== Metabolite differences between mature and expanding xylem in aspen (Populus tremula) stems ==

Tangential cryosections through the wood-forming zone of mature aspen trees of one clone were classified anatomically. Sections of mature xylem, where fibres and vessels form lignified secondary walls and then die, were compared with sections of expanding xylem. Profiling was by gas chromatography–mass spectrometry after silylation.

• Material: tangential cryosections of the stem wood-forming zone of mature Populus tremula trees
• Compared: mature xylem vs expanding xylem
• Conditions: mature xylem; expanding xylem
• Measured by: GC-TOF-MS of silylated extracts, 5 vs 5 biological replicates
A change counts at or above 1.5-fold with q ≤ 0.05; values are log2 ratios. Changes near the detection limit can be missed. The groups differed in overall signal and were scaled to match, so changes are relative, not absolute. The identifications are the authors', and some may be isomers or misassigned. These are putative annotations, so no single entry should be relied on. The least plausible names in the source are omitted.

Of 85 compounds tested, 2 were higher and 6 lower in “mature xylem” than in “expanding xylem”.

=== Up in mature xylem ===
• Glutamine | +0.8, 5/5 agree, q=0.003
• 4-Hydroxybenzoic acid | +0.8, 5/5 agree, q=0.02

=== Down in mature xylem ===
• Dehydroascorbic acid | -2.2, 5/5 agree, q=0.003
• Ascorbic acid | -1.3, 5/5 agree, q=0.01
• Putrescine | -1.1, 5/5 agree, q=0.03
• Fructose | -1.1, 5/5 agree, q=0.01
• myo-Inositol | -0.8, 5/5 agree, q=0.01
• Lauric acid | -0.6, 5/5 agree, q=0.03

Dehydroascorbic acid, ascorbic acid and fructose are lower in mature xylem, falling from the high levels that mark the expanding zone; putrescine and myo-inositol also fall. Glutamine and 4-hydroxybenzoic acid are higher. Many cells in mature xylem are dead, so part of the difference may reflect fewer living cells rather than changed metabolism within them.